**TG 18:1_18:2_22:1**

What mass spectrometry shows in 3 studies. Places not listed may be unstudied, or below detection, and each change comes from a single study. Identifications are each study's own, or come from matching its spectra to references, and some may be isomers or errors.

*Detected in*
  kidney marrow (Danio rerio) | 1 study
  heart (Mus musculus) | 1 study
  liver (Mus musculus) | 1 study
  testis (Mus musculus) | 1 study